**Polar metabolites in nutrient-replete Gephyrocapsa oceanica coccolithophore cells (negative-ion targeted LC-MS)**

The calcifying haptophyte Gephyrocapsa oceanica was grown in seawater medium with 100 µM nitrate and 6 µM phosphate. These nutrient levels are lower than for other algae, to keep calcification consistent. Cells were harvested in exponential phase, extracted with cold solvent, and known metabolites were quantified per cell by targeted LC-MS/MS in negative-ion mode. The cultures contained a single alga but were not axenic.

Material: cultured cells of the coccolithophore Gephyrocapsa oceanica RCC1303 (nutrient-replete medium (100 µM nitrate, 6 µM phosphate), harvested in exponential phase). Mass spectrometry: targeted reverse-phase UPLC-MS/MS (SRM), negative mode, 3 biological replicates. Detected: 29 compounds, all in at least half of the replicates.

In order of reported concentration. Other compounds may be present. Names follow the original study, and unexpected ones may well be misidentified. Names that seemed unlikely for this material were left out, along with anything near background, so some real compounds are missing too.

| Rank | Molecule |
| --- | --- |
| 1 | Glutamic acid |
| 2 | 2,3-Dihydroxypropane-1-sulfonic acid |
| 3 | Fructose 6-phosphate |
| 4 | AMP |
| 5 | IMP |
| 6 | Succinic acid |
| 7 | Malic acid |
| 8 | Uridine |
| 9 | Guanosine |
| 10 | Inosine |
| 11 | NADP+ |
| 12 | Phosphoglyceric acid |
| 13 | Glucosamine 6-phosphate |
| 14 | Citric acid |
| 15 | Adenine |
| 16 | N-Acetylglutamic acid |
| 17 | Aspartic acid |
| 18 | Fructose 1,6-bisphosphate |
| 19 | Dihydroxyacetone phosphate |
| 20 | Glyceraldehyde 3-phosphate |
| 21 | Ribose 5-phosphate |
| 22 | 2-Oxoglutaric acid |
| 23 | Pantothenic acid |
| 24 | Phosphoenolpyruvic acid |
| 25 | S-Adenosylhomocysteine |
| 26 | Orotic acid |
| 27 | NAD+ |
| 28 | Xanthine |
| 29 | Cysteic acid |

Glutamate is the most abundant compound measured. Next comes the sulfonate 2,3-dihydroxypropane-1-sulfonic acid (DHPS), an organic sulfur compound made by several marine phytoplankton. Fructose 6-phosphate, AMP and IMP follow.